**Tunicamycin effect on shoot lipids of an Arabidopsis ire1a ire1b double mutant**

Arabidopsis seedlings lacking both IRE1A and IRE1B, the ER-resident kinase/endoribonucleases that sense unfolded proteins and start the plant unfolded protein response, were grown for 14 days in vitro on 30 ng/ml tunicamycin or on a DMSO mock. Tunicamycin inhibits N-linked glycosylation in the ER and causes chronic ER stress. Shoots were harvested separately and their apolar lipids profiled by LC-MS/MS.

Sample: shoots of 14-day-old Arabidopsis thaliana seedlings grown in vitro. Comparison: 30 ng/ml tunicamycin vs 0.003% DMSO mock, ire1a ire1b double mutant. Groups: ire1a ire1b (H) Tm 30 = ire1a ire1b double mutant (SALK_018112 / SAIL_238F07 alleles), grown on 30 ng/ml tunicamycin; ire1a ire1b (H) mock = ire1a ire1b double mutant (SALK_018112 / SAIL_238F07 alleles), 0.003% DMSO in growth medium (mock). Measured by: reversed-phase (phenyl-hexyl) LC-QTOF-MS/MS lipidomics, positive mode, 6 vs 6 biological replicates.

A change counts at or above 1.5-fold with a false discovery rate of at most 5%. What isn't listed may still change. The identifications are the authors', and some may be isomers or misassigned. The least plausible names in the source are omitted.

Of 102 compounds tested, 9 were higher and 5 lower in “ire1a ire1b (H) Tm 30” than in “ire1a ire1b (H) mock”.

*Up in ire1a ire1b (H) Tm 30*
TG 18:1_20:1_22:1: 4×, 6/6 agree, q=7e-05; TG 18:1_20:1_20:1: 3.7×, 6/6 agree, q=0.0003; TG 18:2_20:1_20:1: 3.6×, 6/6 agree, q=0.003; TG 18:1_18:1_20:1: 3.5×, 6/6 agree, q=0.0003; TG 18:1_18:2_20:1: 3.1×, 6/6 agree, q=0.009; TG 18:2_18:2_20:1: 2.8×, 6/6 agree, q=0.008; TG 16:0_18:2_20:1: 2.6×, 6/6 agree, q=0.005; TG 16:0_18:1_20:1: 2.6×, 6/6 agree, q=0.004; DG 16:3_18:3: 2.3×, 6/6 agree, q=0.003.

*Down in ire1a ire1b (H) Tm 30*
SE 29:1/18:1: 2.7×, 6/6 agree, q=0.0006; SE 29:1/16:0: 2×, 6/6 agree, q=0.009; SE 28:1/18:2: 1.8×, 6/6 agree, q=0.0009; SE 29:1/18:3: 1.6×, 6/6 agree, q=0.0006; HexCer 18:1;O3/22:0;O: 1.6×, 6/6 agree, q=0.0006.

Every higher species is a neutral glycerolipid, and most of the triacylglycerols carry an eicosenoyl (20:1) chain, a fatty acid typical of Arabidopsis seed storage oil. On the lower side are sterol esters of sitosterol and campesterol and a hydroxylated hexosylceramide. The same pattern is stronger in an independent ire1a ire1b double mutant grown on a higher tunicamycin dose, and it is weak in wild type.